Title: Lipids of uninfected Thitarodes xiaojinensis ghost moth larvae (negative-ion LC-MS)

Whole fifth-instar larvae of the ghost moth Thitarodes xiaojinensis, reared in the laboratory on carrots, were profiled by reverse-phase LC-MS lipidomics in negative ion mode. These larvae are the natural host of the caterpillar fungus Ophiocordyceps sinensis, which infects them and eventually mummifies them. These uninfected larvae serve as the baseline for infected animals.

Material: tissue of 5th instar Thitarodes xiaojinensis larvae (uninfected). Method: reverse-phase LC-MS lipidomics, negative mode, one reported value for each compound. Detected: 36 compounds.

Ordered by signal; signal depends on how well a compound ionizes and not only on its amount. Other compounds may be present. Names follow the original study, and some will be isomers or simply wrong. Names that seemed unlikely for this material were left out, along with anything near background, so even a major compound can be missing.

rank	compound
1	LPE 18:2
2	PE 18:2_18:2
3	PC 18:2_18:2
4	PE 16:0_18:3
5	PE 16:0_18:2
6	PC 16:0_18:2
7	LPC 18:3
8	LPE 18:3
9	PC 18:0_18:1
10	PE 18:0_18:3
11	PC 18:1_18:2
12	PE 18:0_18:1
13	Stearic acid
14	LPC 16:0
15	PC 16:0_18:3
16	Cer 14:1;O2/22:0
17	LPE 16:1
18	PI 18:1_18:1
19	PI 16:0_18:1
20	PE 18:3_18:3
21	Cer 14:1;O2/20:0
22	PI 18:0_18:3
23	LPC 16:1
24	FA 18:1
25	PC 18:1_18:1
26	PC 18:3_18:3
27	PI 16:0_18:3
28	Cer 14:0;O2/22:0
29	PC 16:1_18:3
30	LPE 18:1
31	PI 16:0_18:2
32	Cer 14:0;O2/20:0
33	PE 16:0_16:1
34	FA 18:3
35	PC 16:0_16:1
36	PI 18:1_18:3

Phosphatidylethanolamines, phosphatidylcholines and their lyso forms lead the list, with linoleoyl (18:2) and linolenoyl (18:3) chains especially common. The ceramides carry 14-carbon sphingoid bases, the short bases typical of insects.